Erucic acid

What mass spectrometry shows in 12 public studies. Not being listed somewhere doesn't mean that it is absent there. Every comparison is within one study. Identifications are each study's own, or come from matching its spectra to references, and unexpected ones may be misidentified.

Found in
blood plasma (Homo sapiens) — 2 studies
blood plasma (Bos taurus) — 1 study
liver (Eleutheronema tetradactylum) — 1 study
colon (Homo sapiens) — 1 study
pluripotent stem cells (Homo sapiens) — 1 study
definitive endoderm (Homo sapiens) — 1 study
feces (Mus musculus) — 1 study
blood plasma (Mus musculus) — 1 study
liver (Mus musculus) — 1 study
cecal contents (Mus musculus) — 1 study
hepatopancreas (Penaeus vannamei) — 1 study

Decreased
high-fat diet (NAFLD) vs standard chow, 12 weeks, in blood serum of male C57BL/6 mice: 2.8-fold (n=9)